Title: Arabidopsis thaliana med25 mutant leaves: Pseudomonas syringae infection versus mock at 24 hours (LC-MS negative mode)

Leaves of Arabidopsis plants lacking the Mediator subunit MED25 were infiltrated with Pseudomonas syringae pv. tomato DC3000 or with a buffer mock and sampled one day later. MED25 is a Mediator subunit known to take part in jasmonate-dependent gene regulation, and med25 plants are more resistant to this pathogen than wild type. Metabolites were measured by reverse-phase LC-MS in negative ion mode.

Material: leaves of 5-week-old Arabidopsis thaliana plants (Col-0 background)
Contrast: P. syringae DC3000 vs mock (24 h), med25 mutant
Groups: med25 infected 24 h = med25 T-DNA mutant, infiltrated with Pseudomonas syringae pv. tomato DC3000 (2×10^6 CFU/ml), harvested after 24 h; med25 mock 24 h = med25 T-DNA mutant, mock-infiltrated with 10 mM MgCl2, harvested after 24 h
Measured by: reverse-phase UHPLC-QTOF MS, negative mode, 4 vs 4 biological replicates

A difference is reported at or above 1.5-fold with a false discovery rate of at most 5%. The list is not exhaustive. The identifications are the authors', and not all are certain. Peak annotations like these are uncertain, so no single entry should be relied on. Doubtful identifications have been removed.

Of 33 compounds compared, 7 were higher and 1 lower in “med25 infected 24 h” than in “med25 mock 24 h”.

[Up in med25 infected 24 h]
Salicylic acid	2.9-fold, 4/4 agree
2,4-Dihydroxybenzoic acid	2.6-fold, 4/4 agree
(3,4,5,6-Tetrahydroxyoxan-2-yl)methyl 4-hydroxybenzoate	2-fold, 4/4 agree
AMP	1.6-fold, 4/4 agree
Ketoleucine	1.6-fold, 4/4 agree
7-epi-12-Hydroxyjasmonic acid glucoside	1.6-fold, 4/4 agree
2-Oxoglutaric acid	1.5-fold, 4/4 agree

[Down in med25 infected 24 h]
Glucobrassicin	16-fold, 4/4 agree

Salicylic acid and its hydroxylated derivative 2,4-dihydroxybenzoic acid rise early after infection, consistent with activation of salicylate-based defence. Glucobrassicin, the main indole glucosinolate, drops steeply.